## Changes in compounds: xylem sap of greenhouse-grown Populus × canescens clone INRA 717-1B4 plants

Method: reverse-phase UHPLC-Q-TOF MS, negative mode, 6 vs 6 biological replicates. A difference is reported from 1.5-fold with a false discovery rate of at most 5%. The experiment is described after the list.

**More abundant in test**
Salicylic acid: 4.5-fold, q=0.0009; 4-Hydroxybenzoic acid glucoside: 2.8-fold, q=0.007; Isosalicin: 2.2-fold, q=0.02; 2-Hydroxybenzyl alcohol: 1.8-fold, q=0.02; Arbutin: 1.6-fold, q=0.05; Dihydroxybenzoic acid: 1.6-fold, q=0.05.

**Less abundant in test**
G(8-O-4)S(8-O-4)S(8-8)S: 15-fold, q=0.0009; G(8-O-4)G(8-O-4)S(8-8)S: 9.3-fold, q=0.0009; Populin: 7.5-fold, q=0.001; G(8-O-4)S(8-O-4)X(8-O-4)X: 4.4-fold, q=0.01; threo-Guaiacylglycerol beta-coniferyl ether: 3.3-fold, q=0.007; Caffeic acid 3-glucoside: 2.9-fold, q=0.02; Trichocarposide: 2.7-fold, q=0.007; G(8-O-4)G: 2.3-fold, q=0.03; Salicortin: 2.3-fold, q=0.04; G(8-O-4)X(8-O-4)X: 2.3-fold, q=0.02; 2'-O-Acetylsalicin: 1.8-fold, q=0.02.

What differed: 8.0 mM vs 2.0 mM ammonium. Hybrid poplar (Populus × canescens, clone INRA 717-1B4) grown on ammonium received either 8 mM or 2 mM NH4Cl for three weeks. Xylem sap was then collected from stumps under root pressure. The phenolic compounds measured include the defense hormone salicylic acid, salicinoid glycosides, and oligolignols related to lignin biosynthesis.

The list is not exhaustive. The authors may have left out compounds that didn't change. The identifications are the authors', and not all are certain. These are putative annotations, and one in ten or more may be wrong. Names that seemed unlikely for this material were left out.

High ammonium raises salicylic acid (4.5-fold) along with several simple phenolics, including 4-hydroxybenzoic acid glucoside, isosalicin, salicyl alcohol and arbutin. At the same time, oligolignols fall, most strongly two tetramers (15- and 9.3-fold), as do the salicinoids populin, salicortin and trichocarposide.